Small molecules in serum of control C57BL/6 mice on standard diet (LC-MS, negative mode)

Male C57BL/6 mice kept under standard housing on standard laboratory chow served as controls in a study of isoproterenol-induced heart injury. They received daily saline injections for seven days in place of isoproterenol, a synthetic β-adrenergic agonist that damages heart muscle at high doses. Serum was collected after an overnight fast, extracted with methanol and profiled by reverse-phase LC-MS in negative ion mode.

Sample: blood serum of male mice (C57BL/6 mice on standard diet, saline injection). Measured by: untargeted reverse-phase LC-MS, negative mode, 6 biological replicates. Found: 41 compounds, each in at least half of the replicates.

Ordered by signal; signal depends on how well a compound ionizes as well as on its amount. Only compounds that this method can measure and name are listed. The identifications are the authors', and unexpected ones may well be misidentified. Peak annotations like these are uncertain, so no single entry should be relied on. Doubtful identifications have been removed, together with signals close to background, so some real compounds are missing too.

LPC 16:0
LPC 18:2
LPC 18:1
LPE 20:4
LPC 22:6
LPC 18:3
LPC 17:0
Glucose
Indoxyl sulfate
LPC 20:2
LPC 20:3
PI 18:1_20:4
Equol sulfate
p-Cresol sulfate
Indolelactic acid
LPE 16:1
9,10-EpOME
LPI 18:1
p-Cresol glucuronide
Uridine
Sebacic acid
N-Acetyltyrosine
Tryptophan
Glu-Phe
Docosahexaenoic acid
LPI 18:0
Tetradecanedioic acid
LPC O-18:0
Hexadecanedioic acid
gamma-Glu-Tyr
gamma-Glu-Val
N-Acetylglutamic acid
Xanthosine
CAR 14:0
N-Acetylmethionine
5-Hydroxytryptophan
Riboflavin
Phenylpropionylglycine
4-Pyridoxic acid
alpha-CEHC
Genistein 4'-O-glucuronide

Lysophosphatidylcholines, led by LPC 16:0 and LPC 18:2, dominate the list. Gut-microbial products such as indoxyl sulfate and p-cresol sulfate are prominent. Equol sulfate and a genistein glucuronide are metabolites of soy isoflavones, which probably come from the chow.